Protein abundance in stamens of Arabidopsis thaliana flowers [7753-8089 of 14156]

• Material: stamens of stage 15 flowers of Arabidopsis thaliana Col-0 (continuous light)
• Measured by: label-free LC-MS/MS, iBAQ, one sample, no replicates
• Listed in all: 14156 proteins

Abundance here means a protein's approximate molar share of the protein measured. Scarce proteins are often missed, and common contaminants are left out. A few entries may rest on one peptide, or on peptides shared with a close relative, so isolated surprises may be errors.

VIP4 (Protein LEO1 homolog): 4.8 ppm; SBT4.1 (Subtilisin-like protease SBT4.1): 4.8 ppm; CRY1 (Cryptochrome-1): 4.8 ppm; At3g50050 (Uncharacterized protein At3g50050): 4.8 ppm; AOX1A (Ubiquinol oxidase 1a, mitochondrial): 4.8 ppm; At4g36530 (AT4G36530 protein): 4.8 ppm; At1g22100 (Inositol-pentakisphosphate 2-kinase): 4.8 ppm; ALKBH1C (DNA N(6)-methyladenine demethylase ALKBH1C): 4.8 ppm; CKL1 (Casein kinase 1-like protein 1): 4.8 ppm; At3g52120 (SURP and G-patch domain-containing protein 1-like protein): 4.8 ppm; STR4A (Rhodanese-like domain-containing protein 4A, chloroplastic): 4.8 ppm; APUM5 (Pumilio homolog 5): 4.8 ppm.
OSCA1.7 (Hyperosmolality-gated Ca2+ permeable channel 1.7): 4.8 ppm; CYP57 (Peptidyl-prolyl cis-trans isomerase CYP57): 4.8 ppm; PHYL2.1 (Phytolongin Phyl2.1): 4.8 ppm; TENA_E (Bifunctional TENA-E protein): 4.8 ppm; At5g64970 (Probable mitochondrial adenine nucleotide transporter BTL3): 4.8 ppm; At5g19900 (PRLI-interacting factor A): 4.8 ppm; AAP3 (Amino acid permease 3): 4.8 ppm; At2g02730 ((thale cress) hypothetical protein): 4.8 ppm; At5g38220 (Serine aminopeptidase S33 domain-containing protein): 4.8 ppm; PAT14 (Probable protein S-acyltransferase 14): 4.8 ppm; RAF1.2 (Rubisco accumulation factor 1.2, chloroplastic): 4.8 ppm; At2g01460 (P-loop containing nucleoside triphosphate hydrolases superfamily protein): 4.8 ppm.
GSTU21 (Glutathione S-transferase U21): 4.8 ppm; RIBA3 (Monofunctional riboflavin biosynthesis protein RIBA 3, chloroplastic): 4.8 ppm; MCD1 (Protein MULTIPLE CHLOROPLAST DIVISION SITE 1): 4.8 ppm; At2g44710 (RNA-binding (RRM/RBD/RNP motifs) family protein): 4.8 ppm; At1g12830 (F13K23.8 protein): 4.8 ppm; ESV1 (Protein EARLY STARVATION 1, chloroplastic): 4.8 ppm; At1g73650 (Steroid 5-alpha reductase C-terminal domain-containing protein): 4.7 ppm; PSA3 (Photosystem I assembly factor PSA3, chloroplastic): 4.7 ppm; VOZ2 (Transcription factor VOZ2): 4.7 ppm; At5g17510 (Glutamine-rich protein): 4.7 ppm; B1L (Protein BYPASS1-LIKE): 4.7 ppm; At3g09540 (Pectate lyase): 4.7 ppm.
At1g09880 (rhamnogalacturonan endolyase): 4.7 ppm; At3g17160 (At3g17160): 4.7 ppm; EML4 (Protein EMSY-LIKE 4): 4.7 ppm; FOLB1 (Dihydroneopterin aldolase 1): 4.7 ppm; CYP95 (Peptidyl-prolyl cis-trans isomerase CYP95): 4.7 ppm; NDT1 (Nicotinamide adenine dinucleotide transporter 1, chloroplastic): 4.7 ppm; CYSTM9 (Protein CYSTEINE-RICH TRANSMEMBRANE MODULE 9): 4.7 ppm; At1g27435 (Uncharacterized protein): 4.7 ppm; At1g56680 (chitinase): 4.7 ppm; SWEET7 (Bidirectional sugar transporter SWEET7): 4.7 ppm; At3g16560 (Probable protein phosphatase 2C 40): 4.7 ppm; At1g71180 (Probable 3-hydroxyisobutyrate dehydrogenase-like 3, mitochondrial): 4.7 ppm.
At4g38150 (Pentatricopeptide repeat-containing protein At4g38150): 4.7 ppm; At1g48460 (Uncharacterized protein): 4.7 ppm; AT5G44080: 4.7 ppm; At2g22690 (At2g22690): 4.7 ppm; PUX9 (Plant UBX domain-containing protein 9): 4.7 ppm; AT5G55100: 4.7 ppm; At4g23470 (PLAC8 family protein): 4.7 ppm; PDLP8 (Plasmodesmata-located protein 8): 4.7 ppm; At3g08947 (ARM repeat superfamily protein): 4.7 ppm; At3g10840 (Alpha/beta-Hydrolases superfamily protein): 4.7 ppm; PAP28 (Probable inactive purple acid phosphatase 28): 4.7 ppm; At5g20940 (beta-glucosidase): 4.7 ppm.
AMSH1 (AMSH-like ubiquitin thioesterase 1): 4.7 ppm; ARPC3 (Actin-related protein 2/3 complex subunit 3): 4.7 ppm; FRO6 (Ferric reduction oxidase 6): 4.7 ppm; BPM4 (BTB/POZ and MATH domain-containing protein 4): 4.7 ppm; At4g19450 (Major facilitator superfamily protein): 4.7 ppm; CCME (Cytochrome c-type biogenesis protein CcmE homolog, mitochondrial): 4.7 ppm; At1g67420 (Zn-dependent exopeptidases superfamily protein): 4.7 ppm; ATJ1 (Chaperone protein dnaJ 1, mitochondrial): 4.7 ppm; At1g55880 (cysteine synthase): 4.7 ppm; At5g17165 (Late embryogenesis abundant protein At5g17165): 4.7 ppm; At1g30260 ((thale cress) hypothetical protein): 4.7 ppm; B3GALT7 (Beta-1,3-galactosyltransferase 7): 4.7 ppm.
At1g29530 (At1g29530): 4.7 ppm; DTX33 (Protein DETOXIFICATION 33): 4.6 ppm; At3g07565 (Myb-like domain-containing protein): 4.6 ppm; AT1G75160: 4.6 ppm; ICR1 (Interactor of constitutive active ROPs 1): 4.6 ppm; DTX47 (Protein DETOXIFICATION 47, chloroplastic): 4.6 ppm; PEX10 (Peroxisome biogenesis factor 10): 4.6 ppm; XXT3 (Probable xyloglucan 6-xylosyltransferase 3): 4.6 ppm; TOC90 (Translocase of chloroplast 90, chloroplastic): 4.6 ppm; At1g68070 (RING-type E3 ubiquitin transferase): 4.6 ppm; BBR (E3 ubiquitin ligase BIG BROTHER-related): 4.6 ppm; AZF2 (Zinc finger protein AZF2): 4.6 ppm.
At1g73820 (RNA polymerase II subunit A C-terminal domain phosphatase SSU72): 4.6 ppm; NRPB4 (DNA-directed RNA polymerase II subunit 4): 4.6 ppm; At3g13510 ((thale cress) hypothetical protein): 4.6 ppm; CUL2 (Cullin-2): 4.6 ppm; IPI:B2: 4.6 ppm; WAP (WPP domain-associated protein): 4.6 ppm; BRIZ1 (BRAP2 RING ZnF UBP domain-containing protein 1): 4.6 ppm; At3g07690 (Glycerol-3-phosphate dehydrogenase [NAD(+)] At3g07690, cytosolic): 4.6 ppm; At5g57200 (Putative clathrin assembly protein At5g57200): 4.6 ppm; At5g01700 (Probable protein phosphatase 2C 65): 4.6 ppm; RUS2 (Protein root UVB sensitive 2, chloroplastic): 4.6 ppm; At2g17972 (Expressed protein): 4.6 ppm.
At2g31340 (Emb1381): 4.6 ppm; AUG4 (AUGMIN subunit 4): 4.6 ppm; UBP9 (Ubiquitin carboxyl-terminal hydrolase 9): 4.6 ppm; CBP60C (Calmodulin-binding protein 60 C): 4.6 ppm; MKK4 (Mitogen-activated protein kinase kinase 4): 4.6 ppm; PAE10 (Pectin acetylesterase 10): 4.6 ppm; CAN1 (Staphylococcal-like nuclease CAN1): 4.6 ppm; PP2C6 (Probable protein phosphatase 2C 48): 4.6 ppm; At2g03140 (Alpha/beta-Hydrolases superfamily protein): 4.6 ppm; At1g23170 (Uncharacterized protein): 4.6 ppm; At4g37420 (Glycosyltransferase family 92 protein): 4.6 ppm; At1g16560 (Post-GPI attachment to proteins factor 3): 4.6 ppm.
NEK5 (Serine/threonine-protein kinase Nek5): 4.6 ppm; At1g68185 (Ubiquitin-like superfamily protein): 4.6 ppm; At5g63280 ((thale cress) hypothetical protein): 4.6 ppm; SUD1 (Probable E3 ubiquitin ligase SUD1): 4.6 ppm; SRK2I (Serine/threonine-protein kinase SRK2I): 4.6 ppm; TBL13 (Protein trichome birefringence-like 13): 4.6 ppm; At3g55870 (anthranilate synthase): 4.6 ppm; ABCC3 (ABC transporter C family member 3): 4.6 ppm; IP5P3 (Type IV inositol polyphosphate 5-phosphatase 3): 4.6 ppm; CDS3 (Phosphatidate cytidylyltransferase 3): 4.6 ppm; At3g11880 (AT3g11880/F26K24_17): 4.6 ppm; OCT1 (Mitochondrial intermediate peptidase, mitochondrial): 4.6 ppm.
At1g06750 (P-loop containing nucleoside triphosphate hydrolases superfamily protein): 4.5 ppm; At1g04140 (Transducin family protein / WD-40 repeat family protein): 4.5 ppm; At5g64730 (WD repeat domain-containing protein 83): 4.5 ppm; PAT1H1 (Protein PAT1 homolog 1): 4.5 ppm; ATSAR1: 4.5 ppm; PDP2 (PWWP domain-containing protein 2): 4.5 ppm; SAC4 (Phosphoinositide phosphatase SAC4): 4.5 ppm; At1g23460 (endo-polygalacturonase): 4.5 ppm; B''ALPHA (Serine/threonine protein phosphatase 2A regulatory subunit B''alpha): 4.5 ppm; ARP6 (Actin-related protein 6): 4.5 ppm; At1g15280 (Uncharacterized protein At1g15280): 4.5 ppm; At1g65720 ((thale cress) hypothetical protein): 4.5 ppm.
NTMC2TYPE5.2: 4.5 ppm; AT5G18790: 4.5 ppm; At5g59140 (Elongin-C): 4.5 ppm; CYP705A5 (Cytochrome P450 705A5): 4.5 ppm; rpoC1 (DNA-directed RNA polymerase subunit beta'): 4.5 ppm; LTP13 (Non-specific lipid-transfer protein 13): 4.5 ppm; TPPJ (Probable trehalose-phosphate phosphatase J): 4.5 ppm; SAP1 (Zinc finger A20 and AN1 domain-containing stress-associated protein 1): 4.5 ppm; At1g19170 ((thale cress) hypothetical protein): 4.5 ppm; At5g55060 (Uncharacterized protein At5g55060): 4.5 ppm; At4g17480 (Alpha/beta-Hydrolases superfamily protein): 4.5 ppm; ARASP (Membrane metalloprotease ARASP, chloroplastic): 4.5 ppm.
ANTR4 (Probable anion transporter 4, chloroplastic): 4.5 ppm; SMG7L (Nonsense-mediated mRNA decay factor SMG7-like): 4.5 ppm; At4g05150 (Uncharacterized protein AT4g05150): 4.5 ppm; RABE1E (Ras-related protein RABE1e): 4.5 ppm; BS (Alpha-barbatene synthase): 4.5 ppm; MED23 (Mediator of RNA polymerase II transcription subunit 23): 4.5 ppm; SAC5 (Phosphoinositide phosphatase SAC5): 4.5 ppm; At2g12400 (Uncharacterized protein At2g12400): 4.5 ppm; UGT73C6 (UDP-glycosyltransferase 73C6): 4.5 ppm; PBL19 (Probable serine/threonine-protein kinase PBL19): 4.5 ppm; At1g27595 (Symplekin): 4.5 ppm; RH7 (DEAD-box ATP-dependent RNA helicase 7): 4.5 ppm.
ARP5 (Actin-related protein 5): 4.5 ppm; At1g06790 (DNA-directed RNA polymerase subunit): 4.5 ppm; BGAL5 (Beta-galactosidase 5): 4.5 ppm; BETA-OHASE 1 (Beta-carotene 3-hydroxylase 1, chloroplastic): 4.5 ppm; At3g56210 (ARM repeat superfamily protein): 4.5 ppm; At1g11320 (GDSL esterase/lipase): 4.5 ppm; KEA3 (K(+) efflux antiporter 3, chloroplastic): 4.5 ppm; ALA9 (Putative phospholipid-transporting ATPase 9): 4.5 ppm; WDS (WD repeat-containing protein WDS homolog): 4.5 ppm; At4g38090 ((thale cress) hypothetical protein): 4.5 ppm; At3g03090 (D-xylose-proton symporter-like 1): 4.4 ppm; rpoB (DNA-directed RNA polymerase subunit beta): 4.4 ppm.
At4g09760 (Probable choline kinase 3): 4.4 ppm; At5g65960 (Uncharacterized protein): 4.4 ppm; NEDP1 (NEDD8-specific protease 1): 4.4 ppm; PTAC14 (Protein PLASTID TRANSCRIPTIONALLY ACTIVE 14): 4.4 ppm; At2g05590 (TLDc domain-containing protein): 4.4 ppm; At5g58020 ((thale cress) hypothetical protein): 4.4 ppm; FHY3 (Protein FAR-RED ELONGATED HYPOCOTYL 3): 4.4 ppm; At1g12800 (Uncharacterized protein At1g12800): 4.4 ppm; At4g19185 (WAT1-related protein At4g19185): 4.4 ppm; RBR1 (Retinoblastoma-related protein 1): 4.4 ppm; At4g24100 (Protein kinase domain-containing protein): 4.4 ppm; PHO1-H5 (Phosphate transporter PHO1 homolog 5): 4.4 ppm.
CYP71B5 (Cytochrome P450 71B5): 4.4 ppm; AAH (Allantoate deiminase): 4.4 ppm; FTRA1 (Ferredoxin-thioredoxin reductase subunit A1, chloroplastic): 4.4 ppm; At4g25180 (At4g25180): 4.4 ppm; At1g68730 (DNL-type domain-containing protein): 4.4 ppm; At5g35090 (At5g35090): 4.4 ppm; ASIL1 (Trihelix transcription factor ASIL1): 4.4 ppm; NIP1-1 (Aquaporin NIP1-1): 4.4 ppm; At2g40230 ((thale cress) hypothetical protein): 4.4 ppm; At3g04360 (Calcium-dependent lipid-binding (CaLB domain) family protein): 4.4 ppm; DPBF3 (ABSCISIC ACID-INSENSITIVE 5-like protein 2): 4.4 ppm; At4g01210 (Uncharacterized protein AT4g01210): 4.4 ppm.
At5g10320 (ATP synthase subunit B): 4.4 ppm; OFUT19 (O-fucosyltransferase 19): 4.4 ppm; RBL4 (RHOMBOID-like protein 4): 4.4 ppm; At5g26740 (Organic solute transporter ostalpha protein (DUF300)): 4.4 ppm; At4g12070 (Uncharacterized protein At4g12070/F16J13_140): 4.4 ppm; At4g35610 (Zinc finger (C2H2 type) family protein): 4.4 ppm; S-RBP11 (Small RNA-binding protein 11, chloroplastic): 4.4 ppm; At4g31210 (DNA topoisomerase): 4.4 ppm; OPS (Protein OCTOPUS): 4.4 ppm; At2g46420 (At2g46420/F11C10.11): 4.4 ppm; At5g13200 (GEM-like protein 5): 4.4 ppm; LDOX (Leucoanthocyanidin dioxygenase): 4.4 ppm.
AT3G57220: 4.4 ppm; TPS29 (Terpenoid synthase 29): 4.4 ppm; TBP2 (TATA-box-binding protein 2): 4.4 ppm; ENDO2 (Endonuclease 2): 4.4 ppm; SHM7 (Serine hydroxymethyltransferase 7): 4.4 ppm; HPT1 (Homogentisate phytyltransferase 1, chloroplastic): 4.4 ppm; At1g66510 (AAR2 protein family): 4.4 ppm; At3g17350 (non-specific serine/threonine protein kinase): 4.4 ppm; SSP5: 4.4 ppm; At4g37020 (Uncharacterized protein): 4.4 ppm; At5g18460 (Neprosin PEP catalytic domain-containing protein): 4.4 ppm; HSL1 (Receptor-like protein kinase HSL1): 4.4 ppm.
At5g57170 (L-dopachrome isomerase): 4.4 ppm; At2g27090 (At2g27090): 4.4 ppm; MVP1 (Inactive GDSL esterase/lipase-like protein 25): 4.4 ppm; At4g03115 (Mitochondrial substrate carrier family protein): 4.4 ppm; At3g06310 (NADH dehydrogenase [ubiquinone] 1 alpha subcomplex subunit 8-A): 4.4 ppm; ABCG5 (ABC transporter G family member 5): 4.4 ppm; NTMC2T6.1 (C2 domain-containing protein At1g53590): 4.4 ppm; At1g67590 (Remorin C-terminal domain-containing protein): 4.3 ppm; CCZ1A (Vacuolar fusion protein CCZ1 homolog A): 4.3 ppm; PCMP-E16 (Pentatricopeptide repeat-containing protein At5g39350): 4.3 ppm; MED12 (Mediator of RNA polymerase II transcription subunit 12): 4.3 ppm; OFUT27 (O-fucosyltransferase 27): 4.3 ppm.
BBD2 (Bifunctional nuclease 2): 4.3 ppm; AT4G10030: 4.3 ppm; MAPDA (N6-mAMP deaminase): 4.3 ppm; AT1G55530: 4.3 ppm; NRAMP4 (Metal transporter Nramp4): 4.3 ppm; AHL23 (AT-hook motif nuclear-localized protein 23): 4.3 ppm; NOP2C (rRNA (cytosine-C(5))-methyltransferase NOP2C): 4.3 ppm; AT2G42450: 4.3 ppm; At1g17490 (At1g17490/F1L3_4): 4.3 ppm; AT3G13670: 4.3 ppm; At5g64830 (Programmed cell death protein 2 C-terminal domain-containing protein): 4.3 ppm; PHL7 (Myb family transcription factor PHL7): 4.3 ppm.
GHR1 (LRR receptor-like serine/threonine-protein kinase GHR1): 4.3 ppm; PYL2 (Abscisic acid receptor PYL2): 4.3 ppm; CLH2 (Chlorophyllase-2): 4.3 ppm; POT4 (Potassium transporter 4): 4.3 ppm; NFXL1 (NF-X1-type zinc finger protein NFXL1): 4.3 ppm; At3g16565 (Threonyl and alanyl tRNA synthetase second additional domain-containing protein): 4.3 ppm; TADA (tRNA(adenine(34)) deaminase, chloroplastic): 4.3 ppm; At1g78780 (Pathogenesis-related family protein): 4.3 ppm; At1g67850 (Lysine ketoglutarate reductase trans-splicing protein (DUF707)): 4.3 ppm; At3g15160 (AP-5 complex subunit zeta-1): 4.3 ppm; AT5G44250: 4.3 ppm; At4g37310 (Cytochrome P450 like protein): 4.3 ppm.
At5g05180 (Myosin heavy chain, striated protein): 4.3 ppm; At2g46490 (Uncharacterized protein): 4.3 ppm; At5g10900 (Serine/threonine-protein phosphatase 7 inactive homolog): 4.3 ppm; At2g45630 (Putative glycerate dehydrogenase): 4.3 ppm; At1g02270 (Uncharacterized calcium-binding protein At1g02270): 4.3 ppm; At3g09925 (Pollen Ole e 1 allergen and extensin family protein): 4.3 ppm; At3g26140 (Cellulase (Glycosyl hydrolase family 5) protein): 4.3 ppm; At5g01260 (Carbohydrate-binding-like fold): 4.3 ppm; GRDP1 (Glycine-rich domain-containing protein 1): 4.3 ppm; ABCI11 (ABC transporter I family member 11, chloroplastic): 4.3 ppm; MOT2 (Molybdate transporter 2): 4.3 ppm; At5g19950 (Tudor domain protein (DUF1767)): 4.3 ppm.
At3g25840 (Protein kinase like protein): 4.3 ppm; RBL19 (Rhomboid-like protein 19): 4.3 ppm; At3g24670 (Probable pectate lyase 10): 4.3 ppm; TBL12 (Protein trichome birefringence-like 12): 4.3 ppm; CST (Probable serine/threonine-protein kinase CST): 4.3 ppm; At2g34030 (Calcium-binding EF-hand family protein): 4.3 ppm; TGH (G patch domain-containing protein TGH): 4.3 ppm; MEB1 (Membrane protein of ER body 1): 4.3 ppm; VPS2.3 (Vacuolar protein sorting-associated protein 2 homolog 3): 4.3 ppm; ECT11: 4.3 ppm; XTH29 (Probable xyloglucan endotransglucosylase/hydrolase protein 29): 4.3 ppm; At3g09470 (UNC93-like protein 3): 4.3 ppm.
At1g49520 (SWIB complex BAF60b domain-containing protein): 4.3 ppm; PRIN2 (Protein PLASTID REDOX INSENSITIVE 2, chloroplastic): 4.3 ppm; AHL12 (AT-hook motif nuclear-localized protein 12): 4.3 ppm; GIP1L (GBF-interacting protein 1-like): 4.2 ppm; RIN4 (RPM1-interacting protein 4): 4.2 ppm; At1g54920 (Uncharacterized protein At1g54920): 4.2 ppm; At5g16950 (Uncharacterized protein): 4.2 ppm; RUS1 (Protein root UVB sensitive 1, chloroplastic): 4.2 ppm; TOUSLED (Serine/threonine-protein kinase TOUSLED): 4.2 ppm; At5g57230 (Thioredoxin superfamily protein): 4.2 ppm; RCE2 (Probable NEDD8-conjugating enzyme Ubc12-like): 4.2 ppm; DJ1E (DJ-1 protein homolog E): 4.2 ppm.
At2g43490 (Ypt/Rab-GAP domain of gyp1p superfamily protein): 4.2 ppm; At3g15940 (Glycosyl transferase family 1 domain-containing protein): 4.2 ppm; WDL2 (Protein WVD2-like 2): 4.2 ppm; At2g40860/At2g40870 (Protein kinase and PP2C-like domain-containing protein): 4.2 ppm; SAE1A (SUMO-activating enzyme subunit 1A): 4.2 ppm; JMJ25 (Lysine-specific demethylase JMJ25): 4.2 ppm; BI-1 (Bax inhibitor 1): 4.2 ppm; AHK3 (Histidine kinase 3): 4.2 ppm; At2g38680 (5'-nucleotidase): 4.2 ppm; At2g39170 ((thale cress) hypothetical protein): 4.2 ppm; MORF5 (Multiple organellar RNA editing factor 5, chloroplastic/mitochondrial): 4.2 ppm; At3g53490 (Uncharacterized protein At3g53490): 4.2 ppm.
HAG1 (Histone acetyltransferase GCN5): 4.2 ppm; LCBK1 (Sphingoid long-chain bases kinase 1): 4.2 ppm; DUF1 (DUF724 domain-containing protein 1): 4.2 ppm; FKBP18 (Peptidyl-prolyl cis-trans isomerase FKBP18, chloroplastic): 4.2 ppm; At5g11970 (ABC family ABC transporter, putative (DUF3511)): 4.2 ppm; ALMT9 (Aluminum-activated malate transporter 9): 4.2 ppm; AT1G44180: 4.2 ppm; TAF5 (Transcription initiation factor TFIID subunit 5): 4.2 ppm; IRX9H (Probable beta-1,4-xylosyltransferase IRX9H): 4.2 ppm; At5g26880 (AGL26): 4.2 ppm; At1g17820 (At1g17820): 4.2 ppm; At4g15930 (Dynein light chain): 4.2 ppm.
AT5G40720: 4.2 ppm; PDP1 (PWWP domain-containing protein 1): 4.2 ppm; TBL35 (Protein trichome birefringence-like 35): 4.2 ppm; At4g22990 (SPX domain-containing membrane protein At4g22990): 4.2 ppm; At1g14340 ((thale cress) hypothetical protein): 4.2 ppm; At5g27560 (DUF1995 domain protein, putative (DUF1995)): 4.2 ppm; At5g04600 ((thale cress) hypothetical protein): 4.2 ppm; RPL12A (Large ribosomal subunit protein uL11z): 4.2 ppm; At4g39860 (DUF4057 domain-containing protein): 4.2 ppm; RF4 (Putative E3 ubiquitin-protein ligase RF4): 4.2 ppm; LLG3 (GPI-anchored protein LLG3): 4.2 ppm; PRK5 (Pollen receptor-like kinase 5): 4.2 ppm.
GID1A (Gibberellin receptor GID1A): 4.2 ppm; KCS9 (3-ketoacyl-CoA synthase 9): 4.2 ppm; At3g45620 (Transducin/WD40 repeat-like superfamily protein): 4.2 ppm; At1g02370 (Pentatricopeptide repeat-containing protein At1g02370, mitochondrial): 4.2 ppm; At4g04614 (At4g04614): 4.2 ppm; At2g30990 (AT2G30990 protein): 4.2 ppm; At1g53345 (DHHA1 domain protein): 4.2 ppm; COX6B-2 (Cytochrome c oxidase subunit 6b-2): 4.1 ppm; BGAL17 (Beta-galactosidase 17): 4.1 ppm; CLT1 (Protein CLT1, chloroplastic): 4.1 ppm; YAO (U3 snoRNP-associated protein-like YAO): 4.1 ppm; CM1 (Chorismate mutase 1, chloroplastic): 4.1 ppm.
At1g80720 (At1g80720): 4.1 ppm.